**Urinary NAD metabolites in people with Parkinson's disease after four weeks of nicotinamide riboside versus their own baseline**

Participants with Parkinson's disease took oral nicotinamide riboside, an NAD+ precursor, at 3000 mg a day for four weeks. Their urine at the end of treatment was compared with urine from the same people at baseline, using a targeted panel of NAD-related and methionine-cycle metabolites. Excess nicotinamide is normally cleared by methylation to 1-methylnicotinamide, which is then oxidised to pyridone carboxamides, or by conversion to nicotinamide N-oxide.

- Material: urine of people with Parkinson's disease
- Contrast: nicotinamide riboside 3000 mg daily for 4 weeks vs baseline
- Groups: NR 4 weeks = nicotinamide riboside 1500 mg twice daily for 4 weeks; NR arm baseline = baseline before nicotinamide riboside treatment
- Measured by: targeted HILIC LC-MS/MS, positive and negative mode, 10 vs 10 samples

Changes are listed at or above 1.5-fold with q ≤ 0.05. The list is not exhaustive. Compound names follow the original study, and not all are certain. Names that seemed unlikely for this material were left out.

Of 14 compounds compared, 6 were higher and none lower in “NR 4 weeks” than in “NR arm baseline”.

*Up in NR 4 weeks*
compound	fold change
Nicotinic acid riboside	160×
N1-Methyl-2-pyridone-5-carboxamide	35×
Nicotinamide N-oxide	24×
1-Methylnicotinamide	16×
N1-Methyl-4-pyridone-3-carboxamide	16×
Nicotinamide	3.6×

The rises fall on nicotinic acid riboside and on the excretion products of nicotinamide: 1-methylnicotinamide, both methyl-pyridone carboxamides and nicotinamide N-oxide. Nicotinamide rose far less than its catabolites, consistent with most of the surplus being methylated or oxidised before excretion. Participants given placebo showed no comparable shift over the same period.